**Scoparone**

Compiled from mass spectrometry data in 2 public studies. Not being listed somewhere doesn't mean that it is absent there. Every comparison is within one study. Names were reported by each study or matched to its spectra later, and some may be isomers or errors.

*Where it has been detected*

- root (Nicotiana tabacum): 1 study
- leaf (Solanum tuberosum): 1 study

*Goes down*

- roots of Nicotiana tabacum plants grown in rhizoboxes; chemical plus bio-organic fertilizer vs chemical fertilizer alone: 2.2x (n=3)